**5alpha-Androstane-3beta,17alpha-diol disulfate**

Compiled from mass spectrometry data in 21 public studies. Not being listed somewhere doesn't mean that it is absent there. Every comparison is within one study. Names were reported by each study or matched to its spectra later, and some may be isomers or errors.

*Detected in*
- blood plasma (Homo sapiens)	13 studies
- blood serum (Homo sapiens)	5 studies
- urine (Homo sapiens)	3 studies
- meconium (Homo sapiens)	1 study